## 2-Aminooctanoic acid

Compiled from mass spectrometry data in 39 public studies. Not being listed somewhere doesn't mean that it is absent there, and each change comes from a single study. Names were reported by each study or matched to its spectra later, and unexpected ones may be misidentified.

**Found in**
• blood plasma (Homo sapiens): 15 studies
• blood serum (Homo sapiens): 7 studies
• blood serum (Mus musculus): 7 studies
• urine (Homo sapiens): 2 studies
• blood plasma (Mus musculus): 2 studies
• liver (Mus musculus): 2 studies
• quadriceps muscle (Mus musculus): 2 studies
• brain (Mus musculus): 2 studies
• patient-derived xenograft tumor (Homo sapiens with Mus musculus): 1 study
• gastrocnemius muscle (Mus musculus): 1 study
• lens fiber cells (Mus musculus): 1 study
• skeletal muscle (Mus musculus): 1 study
• placenta (Mus musculus): 1 study
• fetal serum (Mus musculus): 1 study
• blood serum (Sus scrofa): 1 study

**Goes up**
• human EDTA blood plasma from adults in HLA-identical sibling stem cell transplant pairs | acute GVHD onset vs no GVHD (day 90), allogeneic stem cell transplant recipients | 1.7x (n=26)
• human EDTA blood plasma from adults in HLA-identical sibling stem cell transplant pairs | transplant recipients without GVHD (day 90) vs healthy sibling donors | 2.5x (n=30)
• human EDTA blood plasma from adults in HLA-identical sibling stem cell transplant pairs | transplant recipients at acute GVHD onset vs healthy sibling donors | 4.6x (n=26)

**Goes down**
• blood serum of 24-week-old FVB mice | high-fat diet vs control diet, both Hi-MYC | 4.7x (n=6)
• brain tissue (cortex, hippocampus and thalamus) of male C57BL/6J mice | stroke ipsilateral vs sham, 1 day | 1.9x (n=6)
• liver of C57BL/6 mice | postnatal day 56 vs postnatal day 21, vehicle-treated | 3.4x (n=6)